Pantothenic acid (entries 1 to 288 of 866)

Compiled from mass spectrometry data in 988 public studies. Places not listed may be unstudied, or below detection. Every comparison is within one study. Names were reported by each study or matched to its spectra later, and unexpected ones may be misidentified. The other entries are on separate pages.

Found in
• feces (Mus musculus); 57 studies
• blood serum (Mus musculus); 55 studies
• blood plasma (Homo sapiens); 43 studies
• blood serum (Homo sapiens); 42 studies
• feces (Homo sapiens); 40 studies
• liver (Mus musculus); 37 studies
• urine (Homo sapiens); 19 studies
• blood plasma (Mus musculus); 18 studies
• blood serum (Rattus norvegicus); 17 studies
• cecal contents (Mus musculus); 14 studies
• colon contents (Mus musculus); 11 studies
• rumen fluid (Bos taurus); 10 studies
• brain (Mus musculus); 9 studies
• heart (Mus musculus); 8 studies
• cultured cells (Escherichia coli); 7 studies
• blood (Homo sapiens); 7 studies
• milk (Bos taurus); 6 studies
• cecal contents (Gallus gallus); 6 studies
• kidney (Mus musculus); 6 studies
• feces (Rattus norvegicus); 6 studies
• leaf (Arabidopsis thaliana); 5 studies
• blood plasma (Bos taurus); 5 studies
• intestinal contents (Mus musculus); 5 studies
• hippocampus (Mus musculus); 5 studies
• colon (Mus musculus); 5 studies
• blood plasma (Rattus norvegicus); 5 studies
• cecal contents (Rattus norvegicus); 5 studies
• blood serum (Sus scrofa); 5 studies
• blood serum (Bos taurus); 4 studies
• head (Drosophila melanogaster); 4 studies
• gastrocnemius muscle (Mus musculus); 4 studies
• bone marrow-derived macrophages (Mus musculus); 4 studies
• liver (Rattus norvegicus); 4 studies
• leaf (Arabidopsis thaliana with Pseudomonas syringae); 3 studies
• larva (Danio rerio); 3 studies
• saliva (Homo sapiens); 3 studies
• HepG2 cells (Homo sapiens); 3 studies
• AGS cells (Homo sapiens); 3 studies
• breast milk (Homo sapiens); 3 studies
• red blood cells (Homo sapiens); 3 studies
• cultured cells (Klebsiella pneumoniae); 3 studies
• cerebral cortex (Mus musculus); 3 studies
• bone marrow-derived dendritic cells (Mus musculus); 3 studies
• RAW264.7 cells (Mus musculus); 3 studies
• longissimus dorsi muscle (Ovis aries); 3 studies
• blood serum (Ovis aries); 3 studies
• cultured cells (Saccharomyces cerevisiae); 3 studies
• cultured cells (Salmonella enterica); 3 studies
• cultured cells (Schizosaccharomyces pombe); 3 studies
• leaf (Solanum lycopersicum); 3 studies
• cultured cells (Staphylococcus aureus); 3 studies
• blood plasma (Sus scrofa); 3 studies
• feces (Sus scrofa); 3 studies
• cultured cells (Bacillus siamensis); 2 studies
• feces (Bos taurus); 2 studies
• rectal contents (Bos taurus); 2 studies
• leaf (Camellia sinensis); 2 studies
• cultured cells (Candida albicans); 2 studies
• rumen fluid (Capra hircus); 2 studies
• blood serum (Capra hircus); 2 studies
• cultured cells (Chlamydomonas reinhardtii); 2 studies
• cultured cells (Chlorella sp.); 2 studies
• intestinal contents (Cyprinus carpio); 2 studies
• liver (Eleutheronema tetradactylum); 2 studies
• hepatopancreas (Eriocheir sinensis); 2 studies
• blood plasma (Gallus gallus); 2 studies
• blood serum (Gallus gallus); 2 studies
• root (Glycine max); 2 studies
• HEK293 cells (Homo sapiens); 2 studies
• MDA-MB-231 cells (Homo sapiens); 2 studies
• U2OS cells (Homo sapiens); 2 studies
• A549 cells (Homo sapiens); 2 studies
• HEK293T cells (Homo sapiens); 2 studies
• intestinal contents (Larimichthys crocea); 2 studies
• fruit and vegetable juice (Malus domestica with Brassica oleracea with Rubus fruticosus with Citrus aurantiifolia with Zingiber officinale); 2 studies
• root (Medicago sativa); 2 studies
• cultured cells (Microcystis aeruginosa); 2 studies
• lung (Mus musculus); 2 studies
• brown adipocytes (Mus musculus); 2 studies
• testis (Mus musculus); 2 studies
• placenta (Mus musculus); 2 studies
• stomach (Mus musculus); 2 studies
• tumor-associated macrophages (Mus musculus); 2 studies
• skeletal muscle (Mus musculus); 2 studies
• quadriceps muscle (Mus musculus); 2 studies
• embryonic fibroblasts (Mus musculus); 2 studies
• cultured cells (Mycobacterium tuberculosis); 2 studies
• liver (Oncorhynchus mykiss); 2 studies
• seed (Oryza sativa); 2 studies
• grain (Oryza sativa); 2 studies
• rumen fluid (Ovis aries); 2 studies
• cultured cells (Prochlorococcus marinus); 2 studies
• esophagus (Rattus norvegicus); 2 studies
• kidney (Rattus norvegicus); 2 studies
• urine (Rattus norvegicus); 2 studies
• fruit (Solanum lycopersicum); 2 studies
• tuber (Solanum tuberosum); 2 studies
• leaf (Solanum tuberosum); 2 studies
• immature Sertoli cells (Sus scrofa); 2 studies
• biceps femoris muscle (Sus scrofa); 2 studies
• Sertoli cells (Sus scrofa); 2 studies
• milk (Sus scrofa); 2 studies
• bloodstream form (Trypanosoma brucei); 2 studies
• leaf (Vitis vinifera); 2 studies
• whey (Acetobacter fabarum with Lactococcus lactis with Bos taurus); 1 study
• whey (Acetobacter ghanensis with Lactococcus lactis with Bos taurus); 1 study
• mycelium (Acrophialophora levis); 1 study
• intestinal contents (Acrossocheilus fasciatus); 1 study
• salivary gland (Aedes aegypti); 1 study
• cultured cells (Aeromonas veronii); 1 study
• skin (Ahaetulla prasina); 1 study
• cultured cells (Alexandrium pacificum); 1 study
• leaf (Amaranthus caudatus); 1 study
• seed (Amaranthus caudatus); 1 study
• leaf (Amaranthus cruentus); 1 study
• seed (Amaranthus cruentus); 1 study
• leaf (Amaranthus hypochondriacus); 1 study
• seed (Amaranthus hypochondriacus); 1 study
• jejunal contents (Anas platyrhynchos); 1 study
• skin (Anas platyrhynchos); 1 study
• feces (Andrias davidianus); 1 study
• larva (Anisakis simplex); 1 study
• whole body (Anopheles coluzzii with Plasmodium falciparum); 1 study
• embryo (Anopheles gambiae); 1 study
• hindgut (Apis mellifera); 1 study
• abdomen (Apis mellifera); 1 study
• hemolymph (Apis mellifera); 1 study
• liver (Aquarana catesbeiana); 1 study
• leaf (Arabidopsis lyrata); 1 study
• root (Arabidopsis thaliana); 1 study
• leaf (Arabidopsis thaliana with Botrytis cinerea); 1 study
• whole plant (Arabidopsis thaliana); 1 study
• leaf (Arachis hypogaea); 1 study
• leaf (Arrhenatherum elatius); 1 study
• fine root (Arrhenatherum elatius); 1 study
• mycelium (Aspergillus fumigatus); 1 study
• conidia (Aspergillus nidulans); 1 study
• polyp (Aurelia coerulea); 1 study
• polyp (Aurelia coerulea with Bacillus paramycoides); 1 study
• fruiting body (Auricularia heimuer); 1 study
• cultured cells (Auxenochlorella pyrenoidosa); 1 study
• leaf (Avena sativa); 1 study
• grain (Avena sativa); 1 study
• coelomic fluid (Azumapecten farreri); 1 study
• cultured cells (Bacteria); 1 study
• taproot (Beta vulgaris); 1 study
• brain (Bombus terrestris); 1 study
• hemolymph (Bombus terrestris); 1 study
• midgut (Bombyx mori); 1 study
• whole organism (Bombyx mori); 1 study
• Malpighian tubules (Bombyx mori); 1 study
• whole larva (Bombyx mori); 1 study
• lung (Bos grunniens); 1 study
• rumen fluid (Bos grunniens); 1 study
• milk (Bos grunniens); 1 study
• jejunum (Bos grunniens); 1 study
• jejunum (Bos grunniens with Escherichia coli); 1 study
• jejunum (Bos grunniens with Escherichia coli with Pediococcus pentosaceus); 1 study
• liver (Bos taurus); 1 study
• rumen epithelium (Bos taurus); 1 study
• MDBK cells (Bos taurus); 1 study
• colostrum (Bos taurus); 1 study
• kefir (Bos taurus); 1 study
• mammary gland (Bos taurus); 1 study
• leaf (Bougainvillea spectabilis); 1 study
• root (Brassica rapa); 1 study
• leaf (Bromus erectus); 1 study
• milk (Bubalus bubalis); 1 study
• young adult (Caenorhabditis elegans); 1 study
• leaf (Camelina sativa); 1 study
• tea infusion (Camellia sinensis); 1 study
• milk (Camelus bactrianus); 1 study
• cultured cells (Candida glabrata); 1 study
• ovary (Canis lupus familiaris); 1 study
• blood serum (Canis lupus familiaris); 1 study
• inflorescence (Cannabis sativa); 1 study
• blood plasma (Capra hircus); 1 study
• skeletal muscle (Capra hircus); 1 study
• rectal contents (Capra hircus); 1 study
• milk (Capra hircus); 1 study
• ovary (Capra hircus); 1 study
• uterus (Capra hircus); 1 study
• shoot apical meristem (Carica papaya); 1 study
• feces (Cervus elaphus); 1 study
• antler tip mesenchyme (Cervus nippon); 1 study
• cultured cells (Chaetoceros affinis); 1 study
• seed (Chenopodium quinoa); 1 study
• leaf (Chimonobambusa quadrangularis); 1 study
• cultured cells (Chlorella); 1 study
• Vero cells (Chlorocebus aethiops); 1 study
• cultured cells (Chromochloris zofingiensis); 1 study
• plant-based burger (Cicer arietinum with Beta vulgaris with Daucus carota with Allium cepa with Allium sativum with Avena sativa with Manihot esculenta); 1 study
• fruit pith (Citrus reticulata); 1 study
• pistil (Clematis); 1 study
• cultured cells (Comamonas testosteroni); 1 study
• sperm (Crassostrea gigas); 1 study
• oocytes (Crassostrea gigas); 1 study
• whole plant (Cremastra appendiculata); 1 study
• CHO cells (Cricetulus griseus); 1 study
• leaf (Cucumis sativus); 1 study
• hypocotyl (Cucurbita moschata); 1 study
• root (Cucurbita pepo); 1 study
• hindgut (Cyprinus carpio); 1 study
• hindgut (Cyprinus carpio with Aeromonas hydrophila); 1 study
• larva (Danio rerio with Streptococcus pneumoniae); 1 study
• intestine (Danio rerio); 1 study
• mycelium (Diaporthe nobilis with Bacillus velezensis); 1 study
• tuber (Dioscorea polystachya); 1 study
• bulbil (Dioscorea polystachya); 1 study
• synthetic cloud water microcosm (Dioszegia hungarica with Pseudomonas syringae with Pseudomonas graminis with Rhodococcus qingshengii); 1 study
• carcass (Drosophila melanogaster); 1 study
• whole body (Drosophila melanogaster); 1 study
• hemolymph (Drosophila melanogaster); 1 study
• muscle (Drosophila melanogaster); 1 study
• brain (Eleutheronema tetradactylum); 1 study
• intestine (Eleutheronema tetradactylum); 1 study
• biofilm (Enterococcus faecalis); 1 study
• cultured cells (Enterococcus faecalis); 1 study
• epidermis (Epinephelus fuscoguttatus x Epinephelus lanceolatus); 1 study
• milk (Equus asinus); 1 study
• milk (Equus caballus); 1 study
• blood plasma (Equus caballus); 1 study
• floral nectar (Eriobotrya japonica); 1 study
• honey (Eriobotrya japonica); 1 study
• cultured cells (Euglena gracilis); 1 study
• blood serum (Felis catus); 1 study
• feces (Felis catus); 1 study
• leaf (Festuca rubra); 1 study
• root (Fragaria x ananassa); 1 study
• fruit (Fragaria x ananassa); 1 study
• mycelium (Fusarium oxysporum); 1 study
• leaf (Galium mollugo); 1 study
• fine root (Galium mollugo); 1 study
• lung (Gallus gallus); 1 study
• lung (Gallus gallus with Avian orthoavulavirus 1); 1 study
• ileal contents (Gallus gallus); 1 study
• blood plasma (Gallus gallus with Mycoplasma synoviae); 1 study
• intestinal contents (Gallus gallus); 1 study
• seminal plasma (Gallus gallus); 1 study
• breast muscle (Gallus gallus); 1 study
• cecum (Gallus gallus); 1 study
• jejunal contents (Gallus gallus); 1 study
• feces (Gallus gallus); 1 study
• liver (Gallus gallus); 1 study
• subcutaneous adipose tissue (Gallus gallus domesticus); 1 study
• tuber (Gastrodia elata with Heyndrickxia coagulans); 1 study
• cultured cells (Gephyrocapsa oceanica); 1 study
• leaf (Geranium pratense); 1 study
• fine root (Geranium pratense); 1 study
• leaf (Ginkgo biloba); 1 study
• mycelium (Glomerella cingulata); 1 study
• hypocotyl (Glycine max with Rhizoctonia solani); 1 study
• fermented soybean (Glycine max); 1 study
• tempeh (Glycine max with Rhizopus sp.); 1 study
• leaf (Glycine max); 1 study
• seed (Glycine max); 1 study
• stem (Glycine max); 1 study
• cultured cells (Hannaella zeae); 1 study
• SiHa cells (Homo sapiens); 1 study
• liver (Homo sapiens); 1 study
• iPSC-derived cardiomyocytes (Homo sapiens); 1 study
• HONE-1 cells (Homo sapiens); 1 study
• HL-60 cells (Homo sapiens); 1 study
• T47D cells (Homo sapiens); 1 study
• MT-4 cells (Homo sapiens); 1 study
• myometrium (Homo sapiens); 1 study
• HAP1 cells (Homo sapiens); 1 study
• colorectal tumor (Homo sapiens); 1 study
• carotid atherosclerotic plaque (Homo sapiens); 1 study
• NCI-H2452 cells (Homo sapiens); 1 study
• NCI-H28 cells (Homo sapiens); 1 study
• bronchoalveolar lavage fluid (Homo sapiens with Mycoplasma pneumoniae); 1 study
• vaginal secretion (Homo sapiens); 1 study
• vagina (Homo sapiens); 1 study
• brain organoids (Homo sapiens); 1 study
• HCT116 cells (Homo sapiens); 1 study
• Huh7 cells (Homo sapiens); 1 study
• H1792 cells (Homo sapiens); 1 study
• colostrum (Homo sapiens); 1 study
• HK-2 cells (Homo sapiens); 1 study
• dried blood spot (Homo sapiens); 1 study
• endometrial cancer cells (Homo sapiens); 1 study
• diabetic foot ulcer (Homo sapiens with Staphylococcus aureus); 1 study
• colon (Homo sapiens); 1 study
• THLE-2 cells (Homo sapiens); 1 study
• RPTEC/TERT1 cells (Homo sapiens); 1 study
• left atrial appendage (Homo sapiens); 1 study
• SK-OV-3 cells (Homo sapiens); 1 study